## N6-Formyllysine

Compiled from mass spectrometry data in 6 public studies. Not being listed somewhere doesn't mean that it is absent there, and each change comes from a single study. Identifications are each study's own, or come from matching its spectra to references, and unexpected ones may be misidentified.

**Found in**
- feces (Homo sapiens) — 2 studies
- blood serum (Mus musculus) — 2 studies
- feces (Felis catus) — 1 study
- cecal contents (Mus musculus) — 1 study
- feces (Mus musculus) — 1 study

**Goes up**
- high-fat diet vs standard diet, wild type — blood serum of adult male C57BL/6J mice — 1.8× (n=4)

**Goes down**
- antibiotic treatment vs untreated — feces of female C57BL/6J mice — 2.5× (n=8)